**Kernel metabolites of browning-susceptible chestnut 'Yanlong' after six months at 2 °C versus harvest**

Nuts of the Chinese chestnut (Castanea mollissima) cultivar 'Yanlong', which is prone to kernel browning during storage, were held at 2 °C and 90% humidity in perforated polyethylene bags. Kernels after six months were compared with kernels at harvest. Kernel browning is thought to arise from oxidation of phenolics, and chestnuts contain abundant hydrolysable tannins built from galloyl and hexahydroxydiphenoyl groups on a glucose core. Metabolites were measured by widely targeted UPLC-MS/MS.

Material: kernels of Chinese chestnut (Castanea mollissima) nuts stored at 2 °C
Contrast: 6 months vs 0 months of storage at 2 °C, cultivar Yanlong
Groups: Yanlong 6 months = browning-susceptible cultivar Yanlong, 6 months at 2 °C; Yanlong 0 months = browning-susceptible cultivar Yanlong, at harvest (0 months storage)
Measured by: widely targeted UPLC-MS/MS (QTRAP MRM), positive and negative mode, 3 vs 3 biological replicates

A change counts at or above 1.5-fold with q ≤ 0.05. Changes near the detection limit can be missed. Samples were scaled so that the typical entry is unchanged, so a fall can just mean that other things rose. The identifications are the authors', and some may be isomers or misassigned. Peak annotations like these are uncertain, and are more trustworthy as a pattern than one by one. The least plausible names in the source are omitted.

Of 124 compounds tested, 25 were higher and 30 lower in “Yanlong 6 months” than in “Yanlong 0 months”.

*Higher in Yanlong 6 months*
Methyl gallate (tentative) | 21×, 3/3 agree
Proline (tentative) | 12×, 3/3 agree
Trehalose 6-phosphate | 10×, 3/3 agree
2-O-Galloylglucose | 6.3×, 3/3 agree
Arginine | 5.2×, 3/3 agree
Ellagic acid-4-O-glucoside | 4.1×, 3/3 agree
Tryptophan | 4.1×, 3/3 agree
Deoxycytidine | 3.2×, 3/3 agree
Ascorbic acid | 2.9×, 3/3 agree
Astragalin (tentative) | 2.9×, 3/3 agree
Histidine | 2.5×, 3/3 agree
LPC 18:3 | 2.5×, 3/3 agree
Isoquercitrin (tentative) | 2.1×, 3/3 agree
Thiamine | 1.9×, 3/3 agree
Hyperoside (tentative) | 1.7×, 3/3 agree
LPE 18:3 | 1.7×, 3/3 agree
Glutathione | 1.7×, 3/3 agree
LPC 18:2 (tentative) | 1.6×, 3/3 agree
Glycerophosphocholine | 1.5×, 3/3 agree

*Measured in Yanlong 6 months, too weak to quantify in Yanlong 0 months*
Strictinin | 3/3 replicates
1,2,4,6-Tetra-O-galloylglucose | 3/3 replicates
Ellagic acid | 3/3 replicates
1,2,3-Tri-O-galloyl-beta-D-glucose | 3/3 replicates
Digalloyl-HHDP-glucose (tentative) | 3/3 replicates
Gallic acid | 3/3 replicates

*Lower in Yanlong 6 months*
Raffinose (tentative) | 26×, 3/3 agree
Nicotinamide | 13×, 3/3 agree
Guanosine (tentative) | 7.8×, 3/3 agree
S-Adenosylmethionine | 6.3×, 3/3 agree
Procyanidin B3 | 6.2×, 3/3 agree
5'-Methylthioadenosine | 5.9×, 3/3 agree
Monoacylglycerol 18:3 (tentative) | 4.9×, 3/3 agree
Procyanidin B1 | 4.1×, 3/3 agree
Malonic acid | 4.1×, 3/3 agree
MG 18:3 (tentative) | 4×, 3/3 agree
UDP-glucose | 3.9×, 3/3 agree
LPE 18:1 (tentative) | 3.6×, 3/3 agree
LPC 18:1 (tentative) | 3.5×, 3/3 agree
UDP | 3.4×, 3/3 agree
UMP | 3.2×, 3/3 agree
Argininosuccinic acid | 3.2×, 3/3 agree
4-Hydroxybenzoic acid | 2.8×, 3/3 agree
Digalactosylglycerol | 2.7×, 3/3 agree
Malic acid | 2.5×, 3/3 agree
Pantothenic acid | 2.4×, 3/3 agree
MG 18:2 (tentative) | 2.3×, 3/3 agree
Phosphoenolpyruvic acid | 2.3×, 3/3 agree
UDP-galactose | 2.2×, 3/3 agree
Trigonelline | 2.1×, 3/3 agree
Ornithine | 1.9×, 3/3 agree
Glucose 6-phosphate (tentative) | 1.9×, 3/3 agree
Glucose 1-phosphate (tentative) | 1.9×, 3/3 agree
ADP (tentative) | 1.6×, 3/3 agree
Adenine (tentative) | 1.6×, 3/3 agree
Asparagine | 1.5×, 3/3 agree

Gallic acid, ellagic acid and several galloylglucoses, including strictinin, were not detected at harvest but were measured after storage, and methyl gallate rose strongly, consistent with turnover of hydrolysable tannins. Proline, arginine and trehalose 6-phosphate increased, while raffinose, nicotinamide, S-adenosylmethionine and 5'-methylthioadenosine fell several-fold. Procyanidins B1 and B3 also decreased.